**Targeted metabolite panel of dexamethasone-synchronized human U2OS osteosarcoma cells**

U2OS cells, a human osteosarcoma line widely used as a model of a cell-autonomous circadian clock, were transfected with a non-targeting control siRNA, grown to confluence and synchronized with dexamethasone. Cell pellets were collected every two hours across two days, so the pooled samples cover all circadian phases. Polar metabolites were measured with a targeted LC-MS/MS panel, so only compounds on that panel could be detected.

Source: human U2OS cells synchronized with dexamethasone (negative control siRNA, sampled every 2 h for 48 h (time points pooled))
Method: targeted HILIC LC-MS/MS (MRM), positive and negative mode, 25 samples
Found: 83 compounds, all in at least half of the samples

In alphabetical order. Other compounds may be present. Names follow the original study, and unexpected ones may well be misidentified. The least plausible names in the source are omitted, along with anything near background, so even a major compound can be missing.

1-Methylnicotinamide
2-Aminopimelic acid
2-Hydroxyglutaric acid
3-Ureidopropionic acid
5'-Methylthioadenosine
5-Aminolevulinic acid
6-Phosphogluconic acid — found in 17 of 25
Acetoacetic acid
Acetylcholine
Aconitic acid
Adenine
Adenosine
ADP
Alanine
Aminobenzoic acid
Arginine
Aspartic acid
ATP
Betaine
CAR 2:0
CAR 3:0
CAR 4:0
Carnitine
Choline
Citric acid
Citrulline
CMP
Creatine
Creatinine
Cystathionine — found in 20 of 25
Deoxyinosine — found in 23 of 25
Dimethylarginine
Dimethylglycine — found in 22 of 25
Diphosphoglyceric acid — found in 24 of 25
Disaccharide
FAD
GDP
Glutamic acid
Glutamine
Glutathione
Glutathione disulfide
Glycerophosphocholine
Glycine
Hexose phosphate
Histidine
Hydroxyproline
Hypoxanthine
Inosine
Isocitric acid
Lactic acid
Leucine or Isoleucine
Lysine
Malic acid
Methionine
Methionine sulfoxide
Methyladenosine
myo-Inositol
N-Acetylaspartic acid
N-Acetylhexosamine — found in 23 of 25
N-Acetylputrescine
N6-Acetyllysine
NAD+
Nicotinamide
Ornithine
Oxalic acid
Pantothenic acid
Phenylalanine
Phosphocholine
Phosphocreatine
Phosphoglyceric acid
Proline
Serine
Succinic acid
Taurine
Thiamine
Threonine
Thymidine
Tryptophan
Tyrosine
UDP-glucose
UDP-N-acetylhexosamine
UMP
Valine

The list covers central carbon metabolism, amino acids, nucleotides, short-chain acylcarnitines and glutathione in both reduced and oxidized forms. Phosphocreatine and creatine are both detected, and NAD+ and nicotinamide represent the NAD salvage pathway. Several compounds, such as thiamine, pantothenic acid and choline, are ingredients of the culture medium and serum, so their presence partly reflects uptake from the medium. All samples derive from one cell line, so the replicates are time-point cultures rather than independent individuals.